**Metabolites in Knautia arvensis leaves from a grassland biodiversity experiment**

Leaves of field scabious (Knautia arvensis), a tall herb, were collected at peak biomass in a grassland biodiversity experiment whose plots range from monocultures to sixty-species mixtures. Aqueous methanol extracts were run by reversed-phase liquid chromatography–mass spectrometry in positive mode, with compound names assigned by software from fragmentation spectra.

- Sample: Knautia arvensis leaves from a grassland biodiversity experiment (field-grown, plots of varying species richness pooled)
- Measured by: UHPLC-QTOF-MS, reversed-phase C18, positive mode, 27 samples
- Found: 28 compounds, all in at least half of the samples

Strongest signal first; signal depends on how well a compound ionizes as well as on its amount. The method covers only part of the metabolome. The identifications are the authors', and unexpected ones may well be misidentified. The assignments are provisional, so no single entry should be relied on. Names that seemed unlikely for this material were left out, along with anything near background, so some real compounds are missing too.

Orientin; Vitexin; 4,5-Dicaffeoylquinic acid; Quinic acid; Oleanolic acid; LPC 16:0; Glutamic acid; LPE 18:3; LPC 18:3; Tiliroside; LPE 18:2; Tyrosine; 13-HOTrE; Aspartic acid; Kaempferol 3-O-rutinoside; LPE 16:0; Luteolin 7-glucoside; Adenine.
Coniferyl alcohol; Pantothenic acid; Roseoside; Trifolin; Sinapoyl glucoside; Glutamine; Pyridoxine; LPE 18:0; gamma-Glu-Val; Ile-Pro.

The flavone C-glycosides orientin and vitexin lead the list, together with 4,5-dicaffeoylquinic acid and quinic acid. Several further flavonoid glycosides, such as tiliroside and kaempferol 3-O-rutinoside, appear at lower intensity. Oleanolic acid is consistent with the oleanane-type triterpenes reported in this plant group.